beta-Ionone

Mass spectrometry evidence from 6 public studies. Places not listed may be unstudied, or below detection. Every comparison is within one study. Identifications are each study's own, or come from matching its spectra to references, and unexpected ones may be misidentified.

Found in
• berry (Vitis vinifera); 2 studies
• leaf (Medicago truncatula); 1 study
• leaf (Nicotiana tabacum with Bacillus velezensis); 1 study
• leaf (Nicotiana tabacum); 1 study
• rhizosphere soil (microbial community with Nicotiana tabacum); 1 study